== Small molecules in human acute skin wound edge one day after injury versus intact skin ==

Healthy volunteers over 60 received 4-mm punch wounds on the lower leg, and the wound edge was biopsied one day later. This was compared with intact skin taken from the same volunteers at the time of wounding. The first day after injury falls in the inflammatory phase of healing, when a blood clot fills the wound and neutrophils arrive.

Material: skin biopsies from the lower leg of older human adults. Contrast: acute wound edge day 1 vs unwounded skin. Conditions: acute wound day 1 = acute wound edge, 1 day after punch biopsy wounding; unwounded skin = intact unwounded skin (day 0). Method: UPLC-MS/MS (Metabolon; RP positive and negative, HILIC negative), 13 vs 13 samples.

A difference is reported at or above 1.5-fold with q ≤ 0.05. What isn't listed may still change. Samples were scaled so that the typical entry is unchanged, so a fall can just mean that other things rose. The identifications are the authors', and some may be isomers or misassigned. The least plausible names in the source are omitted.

Of 597 compounds tested, 52 were higher and 95 lower in “acute wound day 1” than in “unwounded skin”.

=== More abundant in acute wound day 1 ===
LacCer 18:1;O2/16:0: 41-fold, q=2e-20; N1,N12-Diacetylspermine: 22-fold, q=3e-08; Heme: 12-fold, q=4e-11; DG 18:1_18:2: 4-fold, q=0.0003; Gluconic acid: 4-fold, q=5e-06; Orotic acid: 3.4-fold, q=2e-09; N1-Acetylspermidine: 3.2-fold, q=3e-08; Mannonic acid (tentative): 3.2-fold, q=1e-05; Maltose: 3-fold, q=2e-06; Uracil: 3-fold, q=6e-08; Orotidine: 2.9-fold, q=3e-09; GMP: 2.9-fold, q=0.002; AMP: 2.9-fold, q=0.0002; Cer 18:0;O2/16:0: 2.8-fold, q=3e-05; N6-Acetyllysine: 2.8-fold, q=4e-08; N-Stearoyltaurine: 2.7-fold, q=9e-07; Glutathione: 2.7-fold, q=1e-05; DG 30:1 (tentative): 2.4-fold, q=0.0003.
Dihydroxyacetone phosphate: 2.4-fold, q=7e-06; N-Oleoyl taurine: 2.4-fold, q=0.0003; Cys-Gly: 2.2-fold, q=0.005; Succinylcarnitine: 2.1-fold, q=0.0004; Quinolinic acid: 2-fold, q=0.004; beta-Citrylglutamic acid: 2-fold, q=0.001; PE P-18:0/18:1: 2-fold, q=5e-06; N-Acetylmethionine sulfoxide: 1.9-fold, q=0.001; FA 18:3: 1.9-fold, q=2e-05; 1-Methylnicotinamide: 1.8-fold, q=5e-08; PE 16:0_16:0 (tentative): 1.8-fold, q=0.0001; 6-Phosphogluconic acid: 1.8-fold, q=5e-05; DG 16:1_18:2 (tentative): 1.8-fold, q=0.0005; N-Acetyltaurine: 1.8-fold, q=0.0004; Sulfate (tentative): 1.8-fold, q=7e-05; 2-Hydroxyglutaric acid: 1.7-fold, q=1e-06; 12-HETE: 1.7-fold, q=0.002; Tartaric acid: 1.7-fold, q=0.04.
Putrescine: 1.7-fold, q=3e-05; HexCer 18:1;O2/16:0: 1.7-fold, q=1e-06; 4-Guanidinobutanoic acid: 1.7-fold, q=0.003; Val-Gln: 1.6-fold, q=0.0001; Val-Leu: 1.6-fold, q=0.002; Spermidine: 1.6-fold, q=0.0003; 3-Phosphoglyceric acid: 1.6-fold, q=0.003; Palmitoleic acid: 1.6-fold, q=0.0008; Leu-Gln (tentative): 1.6-fold, q=0.02; 3'-AMP: 1.6-fold, q=0.009; PS 18:0_20:4: 1.5-fold, q=0.0002; FA 22:2: 1.5-fold, q=0.0001; MG 16:1 (tentative): 1.5-fold, q=0.01; PE 16:0_20:4 (tentative): 1.5-fold, q=0.0001; Cer 18:1;O2/18:0 (tentative): 1.5-fold, q=0.009.

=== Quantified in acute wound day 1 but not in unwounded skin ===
IMP: 11/13 replicates.

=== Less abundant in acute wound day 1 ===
Cytidine: 17-fold, q=3e-11; NMN: 6.3-fold, q=9e-07; Cystine: 5.4-fold, q=0.0004; gamma-Glu-Val: 4.8-fold, q=8e-07; gamma-Glu-Gly: 4.6-fold, q=1e-05; gamma-Glu-Thr: 4.4-fold, q=3e-06; gamma-Glu-Ile (tentative): 4.3-fold, q=4e-07; gamma-Glu-Ser: 4.1-fold, q=1e-06; Cysteine-glutathione disulfide: 3.8-fold, q=4e-05; gamma-Glu-His: 3.5-fold, q=7e-05; Retinol: 3.3-fold, q=1e-05; 3-Amino-2-piperidone: 3.2-fold, q=0.002.
N-Acetylarginine: 3.2-fold, q=1e-05; gamma-Glu-Tyr: 3.1-fold, q=4e-07; Trp-Gly: 3-fold, q=0.0002; Gly-Ile: 2.9-fold, q=8e-07; gamma-Glu-Phe: 2.8-fold, q=9e-08; Tyr-Gly: 2.7-fold, q=3e-07; Glycerol: 2.6-fold, q=0.02; 1-Carboxyethylvaline: 2.6-fold, q=0.007; gamma-Glu-Cit (tentative): 2.5-fold, q=0.0002; DG 18:0_20:4 (tentative): 2.5-fold, q=0.05; Phe-Gly: 2.4-fold, q=3e-05; 1-Carboxyethylisoleucine: 2.4-fold, q=0.04.
Val-Gly: 2.3-fold, q=3e-05; Pro-Gly: 2.3-fold, q=0.01; Phosphocreatine: 2.3-fold, q=0.0002; gamma-Glu-Leu: 2.2-fold, q=3e-06; cis-Urocanic acid: 2.2-fold, q=0.0007; N-Oleoyl serine: 2.2-fold, q=0.0008; Ile-Gly: 2.1-fold, q=1e-05; N-Palmitoylglycine: 2.1-fold, q=0.0004; NADH: 2.1-fold, q=0.005; N-Stearoylserine (tentative): 2.1-fold, q=3e-05; Adenine: 2.1-fold, q=0.004; 1-Carboxyethylphenylalanine: 2.1-fold, q=0.03.
2'-O-Methylcytidine: 2-fold, q=0.002; Linoleoyl ethanolamide: 2-fold, q=0.004; Trimethylamine N-oxide: 2-fold, q=0.04; Nicotinamide riboside: 2-fold, q=0.007; Oleoyl ethanolamide: 2-fold, q=0.01; 7alpha-Hydroxy-3-oxo-4-cholestenoic acid: 2-fold, q=0.001; myo-Inositol: 1.9-fold, q=0.0001; N-Palmitoyl serine: 1.9-fold, q=0.0003; Urocanic acid: 1.9-fold, q=0.002; 7-Dehydrocholesterol: 1.9-fold, q=0.006; 3-Hydroxybutyrylglycine: 1.8-fold, q=0.0008; Guanosine: 1.8-fold, q=0.0002.
Succinic acid: 1.8-fold, q=0.0004; LPC P-16:0 (tentative): 1.8-fold, q=0.0001; 3-Ureidopropionic acid: 1.8-fold, q=0.02; SM 18:1;O2/16:0;O: 1.8-fold, q=0.003; Ornithine: 1.8-fold, q=0.008; 1-Methyladenosine: 1.8-fold, q=7e-05; SPH 17:1;O2: 1.8-fold, q=0.01; Inosine: 1.8-fold, q=5e-06; Pyroglutamic acid: 1.8-fold, q=0.0008; Leu-Gly: 1.7-fold, q=0.003; gamma-Glu-Trp: 1.7-fold, q=0.006; Glycerophosphocholine: 1.7-fold, q=1e-05.
Cytidine 2',3'-cyclic phosphate: 1.7-fold, q=0.008; 3-Methylcytidine: 1.7-fold, q=0.002; Glycine: 1.7-fold, q=0.0003; Tryptophan: 1.7-fold, q=0.0004; Serine: 1.7-fold, q=0.0004; Gly-Leu: 1.7-fold, q=0.001; 2-Hydroxystearic acid: 1.7-fold, q=0.003; 2',3'-Cyclic UMP: 1.7-fold, q=0.007; Citrulline: 1.7-fold, q=0.003; Histamine: 1.7-fold, q=0.004; gamma-Glu-Lys: 1.7-fold, q=0.006; 2-Hydroxypalmitic acid: 1.7-fold, q=0.002.
N-Monomethylarginine: 1.6-fold, q=0.004; N-Acetylserine: 1.6-fold, q=0.004; 3-Aminoisobutyric acid: 1.6-fold, q=0.02; LPC 20:4 (tentative): 1.6-fold, q=0.007; Galactosylhydroxylysine: 1.6-fold, q=0.0006; Stearoyl ethanolamide: 1.6-fold, q=0.0007; LPE P-18:1 (tentative): 1.6-fold, q=0.003; Aspartic acid: 1.6-fold, q=0.002; Arginine: 1.6-fold, q=0.0005; 2-Hydroxyeicosanoic acid (tentative): 1.6-fold, q=0.009; Imidazolelactic acid: 1.6-fold, q=0.04; Threonine: 1.6-fold, q=0.0004.
gamma-Glu-Ala: 1.6-fold, q=0.02; Glyceric acid: 1.6-fold, q=0.005; Adenosine: 1.6-fold, q=0.002; Carnitine: 1.5-fold, q=0.002; N2,N2-Dimethylguanosine: 1.5-fold, q=0.0001; SM 31:1;O2 (tentative): 1.5-fold, q=0.005; Cholesterol sulfate: 1.5-fold, q=0.01; LPE P-16:0 (tentative): 1.5-fold, q=0.003; o-Tyrosine: 1.5-fold, q=0.02; Alanine: 1.5-fold, q=0.004.

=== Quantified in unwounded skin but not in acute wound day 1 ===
Bilirubin: 12/13 replicates.

Heme rises strongly, which reflects blood and clot in the fresh wound. Many gamma-glutamyl amino acids fall three- to fivefold, and the polyamine catabolites N1,N12-diacetylspermine and N1-acetylspermidine rise. Urocanic acid and cis-urocanic acid, which come from the outer epidermis, are lower.